Phosphatidylcholines, lysophosphatidylcholines and carnitines in HEK293 Jump-In T-REx cells carrying uninduced SLC7A3

Human HEK293 cells engineered to express the cationic amino acid transporter SLC7A3 only when doxycycline is added were grown overnight in ordinary DMEM with fetal bovine serum and no doxycycline, so the transporter was not induced. SLC7A3 moves arginine, lysine and ornithine into cells. The cells were extracted in cold methanol-water and measured with a commercial targeted kit, in which lipids are read by flow-injection tandem mass spectrometry.

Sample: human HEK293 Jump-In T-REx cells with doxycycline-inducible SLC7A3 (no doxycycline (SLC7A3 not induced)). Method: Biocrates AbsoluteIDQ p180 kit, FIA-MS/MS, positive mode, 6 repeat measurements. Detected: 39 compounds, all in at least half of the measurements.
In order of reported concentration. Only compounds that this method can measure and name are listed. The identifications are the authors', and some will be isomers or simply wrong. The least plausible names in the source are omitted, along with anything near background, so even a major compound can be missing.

| molecule | detected in |
| --- | --- |
| PC 34:1 | 6/6 |
| PC 32:1 | 6/6 |
| PC 34:2 | 6/6 |
| PC 36:2 | 6/6 |
| PC O-34:1 | 6/6 |
| PC 30:0 | 6/6 |
| PC O-32:1 | 6/6 |
| PC O-36:1 | 6/6 |
| PC 32:2 | 6/6 |
| PC O-34:2 | 6/6 |
| PC 36:3 | 6/6 |
| PC 32:0 | 6/6 |
| PC 36:4 | 6/6 |
| PC O-36:2 | 6/6 |
| LPC 16:0 | 6/6 |
| PC 36:1 | 6/6 |
| PC 38:5 | 6/6 |
| PC 38:4 | 6/6 |
| PC 38:6 | 6/6 |
| LPC 18:1 | 6/6 |
| Carnitine | 6/6 |
| PC O-36:4 | 6/6 |
| PC 40:6 | 6/6 |
| PC O-38:5 | 6/6 |
| PC 38:3 | 6/6 |
| PC 34:3 | 6/6 |
| PC O-38:4 | 6/6 |
| PC 36:5 | 6/6 |
| PC O-36:5 | 6/6 |
| PC 36:0 | 6/6 |
| PC 40:5 | 6/6 |
| LPC 16:1 | 6/6 |
| LPC 20:4 | 6/6 |
| PC 40:4 | 6/6 |
| CAR 3:0 | 6/6 |
| LPC 18:2 | 6/6 |
| CAR 2:0 | 6/6 |
| CAR 5:0 | 6/6 |
| CAR 18:1 | 4/6 |

Monounsaturated phosphatidylcholines, PC 34:1 and PC 32:1, lead the list, and ether-linked species such as PC O-34:1 and PC O-32:1 are also prominent. Lysophosphatidylcholines, free carnitine and short acylcarnitines appear at lower levels. Without chromatography, the lipid names are sum compositions, so isomers with the same total chain length and double bonds cannot be told apart.